**Metabolites detected in rat serum by negative-mode untargeted LC-MS**

Serum was taken from control rats and from rats with type 2 diabetes induced by a high-fat diet plus low-dose streptozotocin, a model that develops painful diabetic neuropathy. The study asked how gut microbes and their metabolites, especially bile acids such as hyodeoxycholic acid, relate to neuropathic pain. Serum extracts were profiled by reversed-phase LC-MS in negative ion mode, and the names here are the compounds identified across all animals together.

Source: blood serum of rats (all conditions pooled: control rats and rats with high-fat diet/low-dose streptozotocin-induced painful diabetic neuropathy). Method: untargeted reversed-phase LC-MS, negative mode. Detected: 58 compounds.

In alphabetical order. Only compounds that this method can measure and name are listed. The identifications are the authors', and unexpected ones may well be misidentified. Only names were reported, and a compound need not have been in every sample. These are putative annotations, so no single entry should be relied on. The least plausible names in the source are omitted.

• 12,13-DiHOME
• 12-Ketodeoxycholic acid
• 3,4-Dihydroxyphenylacetic acid
• 3-(3-Hydroxyphenyl)propanoic acid
• 3-Methoxy-4-hydroxyphenylglycol sulfate
• 5-Hydroxytryptophan
• 9,12,13-TriHOME
• Adipic acid
• Ala-Ala
• Allantoin
• alpha-Muricholic acid
• AMP
• Arginine
• Aspartic acid
• Bilirubin
• Cholic acid
• Cinnamoylglycine
• Deoxycytidine
• Deoxyguanosine
• Enterodiol
• Equol sulfate
• Fucose
• Glu-Ala
• Glu-Val
• Glucuronic acid
• Glutamic acid
• Glutaric acid
• Glyceric acid
• Glycocholic acid
• Guanine
• Hexadecanedioic acid
• Hydroxyproline
• Hypoxanthine
• Imidazolepropionic acid
• Indolelactic acid
• Indoxyl sulfate
• Inosine
• LPC 16:0
• LPC 18:1
• LPC 18:2
• LPC O-18:1
• LPE 15:0
• LPE 16:0
• LPE 18:1
• LPE 18:2
• Malic acid
• N-Acetylalanine
• N-Acetylneuraminic acid
• Riboflavin
• Serine
• Suberic acid
• Taurine
• Tryptophan
• Tyrosine
• Uric acid
• Uridine
• Xanthine
• Xanthurenic acid

Several bile acids appear, including the rodent-typical alpha-muricholic acid alongside cholic, glycocholic and 12-ketodeoxycholic acids. Many entries are products of gut bacteria or of diet, such as indoxyl sulfate, imidazolepropionic acid, indolelactic acid, enterodiol and equol sulfate, the last two coming from plant lignans and isoflavones in chow. Lysophospholipids and purine breakdown products such as hypoxanthine, xanthine, uric acid and allantoin are also among the identifications.